## Anserine

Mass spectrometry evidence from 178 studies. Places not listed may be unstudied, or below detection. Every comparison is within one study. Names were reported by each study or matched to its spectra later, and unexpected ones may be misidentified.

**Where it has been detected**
* blood serum (Mus musculus); 24 studies
* liver (Mus musculus); 17 studies
* feces (Mus musculus); 9 studies
* blood plasma (Mus musculus); 9 studies
* urine (Homo sapiens); 7 studies
* heart (Mus musculus); 6 studies
* blood serum (Rattus norvegicus); 6 studies
* cecal contents (Gallus gallus); 5 studies
* feces (Homo sapiens); 5 studies
* blood serum (Sus scrofa); 4 studies
* gastrocnemius muscle (Mus musculus); 3 studies
* brain (Mus musculus); 3 studies
* longissimus dorsi muscle (Ovis aries); 3 studies
* blood plasma (Rattus norvegicus); 3 studies
* liver (Rattus norvegicus); 3 studies
* liver (Eleutheronema tetradactylum); 2 studies
* blood serum (Gallus gallus); 2 studies
* intestinal contents (Larimichthys crocea); 2 studies
* hippocampus (Mus musculus); 2 studies
* skeletal muscle (Mus musculus); 2 studies
* cecal contents (Mus musculus); 2 studies
* cerebral cortex (Mus musculus); 2 studies
* quadriceps muscle (Mus musculus); 2 studies
* liver (Oncorhynchus mykiss); 2 studies
* biceps femoris muscle (Sus scrofa); 2 studies
* skin (Ahaetulla prasina); 1 study
* liver (Bos grunniens); 1 study
* liver (Bos taurus); 1 study
* blood serum (Bos taurus); 1 study
* blood serum (Canis lupus familiaris); 1 study
* skeletal muscle (Capra hircus); 1 study
* ovary (Capra hircus); 1 study
* uterus (Capra hircus); 1 study
* antler tip mesenchyme (Cervus nippon); 1 study
* intestinal contents (Cyprinus carpio); 1 study
* brain (Eleutheronema tetradactylum); 1 study
* intestine (Eleutheronema tetradactylum); 1 study
* blood serum (Felis catus); 1 study
* feces (Felis catus); 1 study
* lung (Gallus gallus); 1 study
* lung (Gallus gallus with Avian orthoavulavirus 1); 1 study
* blood plasma (Gallus gallus); 1 study
* jejunal contents (Gallus gallus); 1 study
* feces (Gallus gallus); 1 study
* liver (Gallus gallus); 1 study
* subcutaneous adipose tissue (Gallus gallus domesticus); 1 study
* breast milk (Homo sapiens); 1 study
* blood plasma (Homo sapiens); 1 study
* patient-derived xenograft tumor (Homo sapiens with Mus musculus); 1 study
* glioblastoma xenograft (Homo sapiens with Mus musculus); 1 study
* colon (Macaca fascicularis); 1 study
* intestinal contents (Micropterus salmoides); 1 study
* glioblastoma (Mus musculus); 1 study
* duodenal contents (Mus musculus); 1 study
* jejunal contents (Mus musculus); 1 study
* ileal contents (Mus musculus); 1 study
* colon contents (Mus musculus); 1 study
* enthesis interstitial fluid (Mus musculus); 1 study
* colon (Mus musculus); 1 study
* testis (Mus musculus); 1 study
* femur (Mus musculus); 1 study
* heart left ventricle (Mus musculus); 1 study
* hepatocellular carcinoma (Mus musculus); 1 study
* jejunum (Mus musculus); 1 study
* medial prefrontal cortex (Mus musculus); 1 study
* 4T1 tumor (Mus musculus); 1 study
* colorectal tumor (Mus musculus); 1 study
* subcutaneous adipose tissue (Mus musculus); 1 study
* lung (Mus musculus); 1 study
* stomach (Mus musculus); 1 study
* epididymal white adipose tissue (Mus musculus); 1 study
* visceral white adipose tissue (Mus musculus); 1 study
* prostate (Mus musculus); 1 study
* placenta (Mus musculus); 1 study
* fetal serum (Mus musculus); 1 study
* peritoneal macrophages (Mus musculus); 1 study
* renal cortex (Mus musculus); 1 study
* renal medulla (Mus musculus); 1 study
* striatum (Mus musculus); 1 study
* articular cartilage (Mus musculus); 1 study
* blood plasma (Oryctolagus cuniculus); 1 study
* longissimus dorsi muscle (Oryctolagus cuniculus); 1 study
* abdominal aorta (Oryctolagus cuniculus); 1 study
* feces (Panthera tigris altaica); 1 study
* colon (Rattus norvegicus); 1 study
* cecal content (Rattus norvegicus); 1 study
* esophagus (Rattus norvegicus); 1 study
* feces (Rattus norvegicus); 1 study
* kidney (Rattus norvegicus); 1 study
* myocardium (Rattus norvegicus); 1 study
* trigeminal nucleus caudalis (Rattus norvegicus); 1 study
* left ventricle (Rattus norvegicus); 1 study
* intestine (Seriola dumerili); 1 study
* intestinal contents (Siniperca chuatsi); 1 study
* longissimus dorsi muscle (Sus scrofa); 1 study
* heart (Sus scrofa); 1 study
* feces (Taeniopygia guttata); 1 study
* supragingival dental plaque (microbial community with Homo sapiens); 1 study

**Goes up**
* 18-month-old vs 2-month-old [knee articular cartilage of wild-type male mice]: 2.1x (n=6)
* Jiawei Shoutai pill vs water, both in mifepristone-induced implantation dysfunction [blood plasma of pregnant Sprague-Dawley rats with mifepristone-induced embryo implantation dysfunction]: 3.2x (n=6)
* Charles River (hyperparasitemia-susceptible) vs Jackson (resistant) vendor mice [blood serum of 7-week-old female C57BL/6 mice]: 1.8x (n=6)
* 30% alcohol (8 weeks) vs no alcohol [duodenal contents of male C57BL/6 mice]: 2.8x (n=6)
* ketogenic diet vs control purified diet [feces of mice]: 3.2x (n=5)
* inflammatory bowel disease vs healthy controls [human feces]: 2.8x (n=43)
* antibiotic treatment vs untreated [feces of female C57BL/6J mice]: 4.6x (n=8)
* high altitude (4250 m) vs low altitude (2960 m) population [liver of adult male wild toad-headed lizards (Phrynocephalus vlangalii)]: 2.7x (n=10)
* ultra-processed diet vs unprocessed diet (2 weeks each, crossover) [urine (spot and 24-h) of adults in an inpatient feeding trial]: 2.4x (n=20)

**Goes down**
* balloon-injury atherosclerosis vs sham operation [abdominal aorta of New Zealand white rabbits]: 1.9x (n=6)
* surgically induced knee osteoarthritis vs normal control [blood plasma of female Sprague Dawley rats]: 2.7x (n=6)
* Charles River (hyperparasitemia-susceptible) vs Jackson (resistant) vendor mice [cecal content of 7-week-old female C57BL/6 mice]: 2.8x (n=6)
* Envigo (hyperparasitemia-susceptible) vs Jackson (resistant) vendor mice [cecal content of 7-week-old female C57BL/6 mice]: 2.5x (n=6)
* Peptostreptococcus stomatis vs no bacterial intervention [colorectal tumours of AOM/DSS-treated female C57BL/6J mice]: 2.3x (n=3)
* Faecalibacterium prausnitzii plus Peptostreptococcus stomatis vs no bacterial intervention [colorectal tumours of AOM/DSS-treated female C57BL/6J mice]: 6.6x (n=3)
* podophyllotoxin vs control [colonic feces of Sprague-Dawley rats]: 13x (n=7)
* DSS-induced colitis vs untreated control [feces of adult C57BL/6J mice]: 3.4x (n=8)
* ERRα knockout vs wild type [hearts of 15-week-old male FVB mice]: 1.5x (n=8)
* ErbB2 knock-in plus ERRα knockout vs ErbB2 knock-in alone [hearts of 15-week-old male FVB mice]: 1.9x (n=8)
* high-fat diet vs control diet [intestinal contents of largemouth bass (Micropterus salmoides)]: 3.2x (n=6)
* podophyllotoxin (20 mg/kg/day) vs control [kidney of Sprague-Dawley rats]: 4.7x (n=7)
* unilateral ischemia-reperfusion vs sham surgery (day 10) [kidney of adult male C57BL/6 mice]: 3.9x (n=4)
* heart failure after myocardial infarction vs sham [left ventricle of male Sprague-Dawley rats]: 2.8x (n=6)
* high-fat diet vs standard diet, wild type [liver of adult male C57BL/6J mice]: 1.8x (n=5)

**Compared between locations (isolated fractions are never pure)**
* colonic vs duodenal contents, control mice [Mus musculus]: 2.2x higher (n=6)